== TG 16:1_36:1 ==

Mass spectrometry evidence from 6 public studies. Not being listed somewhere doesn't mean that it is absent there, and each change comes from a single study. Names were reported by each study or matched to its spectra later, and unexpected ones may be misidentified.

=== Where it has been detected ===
N/TERT-1 cells (Homo sapiens)  1 study
blood serum (Homo sapiens)  1 study
blood plasma (Homo sapiens)  1 study
breast cancer cell lines (Homo sapiens)  1 study
EO771 cells (Mus musculus)  1 study
blubber (Tursiops truncatus)  1 study

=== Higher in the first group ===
EDTA blood plasma of adults | 6 months after COVID-19 hospitalization vs healthy controls | 1.5× (n=28)
mouse EO771 breast cancer cells | palmitoleic acid (5 µM, 2 days) vs DMSO | 4.5× (n=3)